# NADH

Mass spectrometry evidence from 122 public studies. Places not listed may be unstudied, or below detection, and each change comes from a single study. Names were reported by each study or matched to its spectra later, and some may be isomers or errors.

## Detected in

liver (Mus musculus)	11 studies
cultured cells (Escherichia coli)	5 studies
cultured cells (Staphylococcus aureus)	5 studies
bone marrow-derived macrophages (Mus musculus)	4 studies
brain (Mus musculus)	3 studies
cultured cells (Schizosaccharomyces pombe)	3 studies
cultured cells (Chlamydomonas reinhardtii)	2 studies
liver (Eleutheronema tetradactylum)	2 studies
AGS cells (Homo sapiens)	2 studies
THP-1 cells (Homo sapiens)	2 studies
cultured cells (Komagataella phaffii)	2 studies
bone marrow-derived dendritic cells (Mus musculus)	2 studies
hippocampus (Mus musculus)	2 studies
liver (Oncorhynchus mykiss)	2 studies
longissimus dorsi muscle (Ovis aries)	2 studies
liver (Rattus norvegicus)	2 studies
cultured cells (Acidithiobacillus ferrooxidans)	1 study
cultured cells (Bacillus siamensis)	1 study
liver (Bos grunniens)	1 study
jejunum (Bos grunniens)	1 study
jejunum (Bos grunniens with Escherichia coli)	1 study
jejunum (Bos grunniens with Escherichia coli with Pediococcus pentosaceus)	1 study
L4/young adult (Caenorhabditis elegans)	1 study
cultured cells (Candida albicans)	1 study
skeletal muscle (Capra hircus)	1 study
ovary (Capra hircus)	1 study
uterus (Capra hircus)	1 study
brain (Eleutheronema tetradactylum)	1 study
cultured cells (Enterococcus faecalis)	1 study
breast muscle (Gallus gallus)	1 study
subcutaneous adipose tissue (Gallus gallus domesticus)	1 study
HEK293 cells (Homo sapiens)	1 study
liver (Homo sapiens)	1 study
heart (Homo sapiens)	1 study
myometrium (Homo sapiens)	1 study
colorectal tumor (Homo sapiens)	1 study
NCI-H28 cells (Homo sapiens)	1 study
HCT116 cells (Homo sapiens)	1 study
HK-2 cells (Homo sapiens)	1 study
U2OS cells (Homo sapiens)	1 study
engineered heart tissue (Homo sapiens)	1 study
monocytes (Homo sapiens)	1 study
A549 cells (Homo sapiens)	1 study
A549 cells (Homo sapiens with Alphainfluenzavirus influenzae)	1 study
pluripotent stem cells (Homo sapiens)	1 study
definitive endoderm (Homo sapiens)	1 study
SH-SY5Y cells (Homo sapiens)	1 study
AGS cells (Homo sapiens with Helicobacter pylori)	1 study
AGS cells (Homo sapiens with Helicobacter pylori with Latilactobacillus sakei)	1 study
A2780/DDP cells (Homo sapiens)	1 study
H1975 cells (Homo sapiens)	1 study
ciPTEC cells (Homo sapiens)	1 study
skin (Homo sapiens)	1 study
HEK293T cells (Homo sapiens)	1 study
patient-derived xenograft tumor (Homo sapiens with Mus musculus)	1 study
embryonic stem cells (Homo sapiens)	1 study
MIA PaCa-2 cells (Homo sapiens)	1 study
SCC13 cells (Homo sapiens)	1 study
MCF-7 cells (Homo sapiens)	1 study
MDA-MB-231 cells (Homo sapiens)	1 study
ciPTEC-14.4 cells (Homo sapiens)	1 study
small cell lung cancer cells (Homo sapiens)	1 study
Lu-139 xenograft tumor (Homo sapiens with Mus musculus)	1 study
xenograft tumor (Homo sapiens with Mus musculus)	1 study
ascending aorta (Homo sapiens)	1 study
OVCAR-8 cells (Homo sapiens)	1 study
786-O cells (Homo sapiens)	1 study
blood (Homo sapiens)	1 study
blood plasma (Homo sapiens)	1 study
red blood cells (Homo sapiens)	1 study
pancreas (Homo sapiens)	1 study
Panc 10.05 cells (Homo sapiens)	1 study
HepG2 cells (Homo sapiens)	1 study
cultured cells (Klebsiella pneumoniae)	1 study
anterior insular cortex (Macaca fascicularis)	1 study
parietal cortex (Macaca fascicularis)	1 study
primary visual cortex (Macaca fascicularis)	1 study
skin (Mus musculus)	1 study
blood (Mus musculus)	1 study
dorsal skin (Mus musculus)	1 study
C2C12 cells (Mus musculus)	1 study
tumor-associated macrophages (Mus musculus)	1 study
medial prefrontal cortex (Mus musculus)	1 study
4T1 tumor (Mus musculus)	1 study
proximal tubular epithelial cells (Mus musculus)	1 study
J2 macrophages (Mus musculus)	1 study
J2 macrophages (Mus musculus with Cowpox virus)	1 study
lens fiber cells (Mus musculus)	1 study
quadriceps muscle (Mus musculus)	1 study
entorhinal cortex (Mus musculus)	1 study
primary visual cortex (Mus musculus)	1 study
embryonic fibroblasts (Mus musculus)	1 study
cerebral cortex (Mus musculus)	1 study
cultured cells (Mycobacterium tuberculosis)	1 study
cultured cells (Prochlorococcus marinus)	1 study
cultured cells (Pseudomonas protegens)	1 study
NRK-49F cells (Rattus norvegicus)	1 study
cultured cells (Saccharomyces cerevisiae)	1 study
liver (Silurus meridionalis)	1 study
leaf (Solanum habrochaites)	1 study
glandular trichome (Solanum habrochaites)	1 study
leaf (Solanum lycopersicum)	1 study
glandular trichome (Solanum lycopersicum)	1 study
cultured cells (Streptococcus pyogenes)	1 study
cultured cells (Streptomyces ambofaciens)	1 study
cultured cells (Sulfitobacter sp.)	1 study
biceps femoris muscle (Sus scrofa)	1 study
longissimus dorsi muscle (Sus scrofa)	1 study
bloodstream form (Trypanosoma brucei)	1 study

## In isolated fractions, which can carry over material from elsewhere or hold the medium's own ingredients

cultured cells, culture medium (Akkermansia muciniphila)	1 study
cell suspension culture, soluble fraction (Arabidopsis thaliana)	1 study
SNU-368 cells, cytosol (Homo sapiens)	1 study
coral reef seawater, dissolved fraction (microbial community)	1 study

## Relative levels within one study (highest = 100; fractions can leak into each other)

Homo sapiens: red blood cells 100, blood 40, blood plasma 2

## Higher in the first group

influenza A H1N1 (WSN) infection vs mock [human A549 lung adenocarcinoma cells]: 3-fold (n=6)
LPS (6 h) vs unstimulated [bone marrow-derived macrophages from male C57BL/6 mice, differentiated with L929-conditioned medium]: 1.9-fold (n=4)
LPS (6 h) vs none, both IFN-γ-primed [bone marrow-derived macrophages from male C57BL/6 mice, differentiated with L929-conditioned medium]: 1.7-fold (n=4)
phage-resistant mutant WRP vs wild type [enterotoxigenic Escherichia coli (ETEC) cells grown 18 h in LB medium]: 1.6-fold (n=6)
MIT0801 (LLI) vs MIT9301 (HLII), both at 10 µmol photons/m2/s [cells from axenic Prochlorococcus cultures]: 5.6-fold (n=3)
cowpox virus infection (MOI 0.5, 24 h) vs uninfected [immortalized mouse J2 macrophages]: 2.9-fold (n=6)
postnatal day 3 vs embryonic day 18 [lenses of wild-type C57BL/6J mice]: 2.5-fold (n=4)
RBP6 induction (day 4) vs uninduced [procyclic-form Trypanosoma brucei 29.13 cells carrying tetracycline-inducible RBP6 overexpression, grown in glucose-free SDM-80]: 2.2-fold (n=4)
RBP6 induction (day 6) vs uninduced [procyclic-form Trypanosoma brucei 29.13 cells carrying tetracycline-inducible RBP6 overexpression, grown in glucose-free SDM-80]: 3.9-fold (n=4)
RBP6 induction (day 8) vs uninduced [procyclic-form Trypanosoma brucei 29.13 cells carrying tetracycline-inducible RBP6 overexpression, grown in glucose-free SDM-80]: 7.5-fold (n=3)

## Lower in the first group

thoracic aortic aneurysm vs non-diseased aorta [surgically resected human ascending aorta tissue]: 1.8-fold (n=21)
creatine supplementation vs none, both LPS-stimulated in dialyzed-serum medium [LPS-stimulated bone marrow-derived dendritic cells of mice]: 1.6-fold (n=3)
stroke ipsilateral vs sham, 4 weeks [brain tissue (cortex, hippocampus and thalamus) of male C57BL/6J mice]: 2.9-fold (n=6)
stroke ipsilateral vs sham, 8 weeks [brain tissue (cortex, hippocampus and thalamus) of male C57BL/6J mice]: 2.2-fold (n=6)
14-day nutrient starvation vs 24 h growth, wild type [Chlamydomonas reinhardtii cells]: 2.8-fold (n=5)
14-day nutrient starvation vs 24 h growth, vip1-1 mutant [Chlamydomonas reinhardtii cells]: 4.5-fold (n=5)
vip1-1 mutant vs wild type, both after 14-day nutrient starvation [Chlamydomonas reinhardtii cells]: 2.3-fold (n=5)
isoniazid-resistant katG mutant vs drug-susceptible parent [Mycobacterium tuberculosis mc2 6206 (avirulent H37Rv ΔpanCD ΔleuCD) cells grown in 7H9 medium]: 1.8-fold (n=6)
vip1-1 mutant vs wild type, normal light [Chlamydomonas reinhardtii cells]: 11-fold (n=4)
vip1-1 mutant vs wild type, both under high light [Chlamydomonas reinhardtii cells]: 12-fold (n=4)
pooled human serum (2 h) vs RPMI 1640 medium, strain AJ218 [cells of Klebsiella pneumoniae clinical isolate AJ218]: 3.3-fold (n=6)
pooled human serum (2 h) vs RPMI 1640 medium, strain KPC2 [cells of Klebsiella pneumoniae clinical isolate KPC2]: 2.5-fold (n=6)
stationary phase (3 d) vs exponential phase, on glucose [Escherichia coli K-12 cells grown in shake flasks]: 1.9-fold (n=3)
algU mutant vs wild type, both under 400 mM NaCl hyperosmotic stress [Pseudomonas protegens cells grown in NB medium with 400 mM NaCl to early log phase]: 1.7-fold (n=6)
definitive endoderm vs pluripotent stem cells, wild type [definitive endoderm cells differentiated from human pluripotent stem cells vs human pluripotent stem cells]: 2.3-fold (n=8)
Pkm2 knockout (4-hydroxytamoxifen-induced Cre-ER) vs wild type [immortalized mouse embryonic fibroblasts (Pkm2 floxed, Cre-ER)]: 1.6-fold (n=4)
heat stress (39 °C, 10 h/day, 7 days) vs normal temperature, both with saline gavage [liver of 8-week-old Kunming mice]: 5.8-fold (n=3)
H. pylori PMSS1 infection vs uninfected [mouse RAW 264.7 macrophage cells]: 4.7-fold (n=4)
acute wound edge day 1 vs unwounded skin [skin biopsies from the lower leg of older human adults]: 2.1-fold (n=13)
TFAM knockdown vs control [cytosolic fraction of human SNU-368 hepatocellular carcinoma cells]: 2.3-fold (n=6)
TFAM knockdown vs control [mitochondria isolated from human SNU-368 hepatocellular carcinoma cells]: 1.9-fold (n=6)
GNE-617 (collected day 4) vs no inhibitor, both on niacin-free diet [Lu-139 small cell lung carcinoma xenograft tumours grown subcutaneously in NOG mice]: 1.9-fold (n=5)
GNE-617 (collected day 5) vs no inhibitor, both on niacin-free diet [Lu-139 small cell lung carcinoma xenograft tumours grown subcutaneously in NOG mice]: 2.8-fold (n=5)

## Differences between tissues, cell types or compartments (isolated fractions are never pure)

glandular trichomes vs leaves, S. habrochaites LA1777 [Solanum habrochaites]: 2.2-fold higher (n=3)
liver vs dorsal skin, both after ethanol alone [Mus musculus]: 2.2-fold lower (n=3)
red blood cells vs plasma [Homo sapiens]: 19-fold higher (n=3)
red blood cell fraction vs plasma [Homo sapiens]: 39-fold higher (n=4)